== MGDG 16:3_18:3 ==

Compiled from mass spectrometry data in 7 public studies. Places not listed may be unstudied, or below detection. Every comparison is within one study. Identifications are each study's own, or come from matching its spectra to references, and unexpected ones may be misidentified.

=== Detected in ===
root (Arabidopsis thaliana); 2 studies
shoot (Arabidopsis thaliana); 2 studies
leaf (Amaranthus caudatus); 1 study
leaf (Amaranthus cruentus); 1 study
leaf (Amaranthus hypochondriacus); 1 study
seed (Arabidopsis thaliana); 1 study
flower bud (Malus domestica); 1 study
leaf (Nicotiana tabacum); 1 study
leaf (Vitis vinifera); 1 study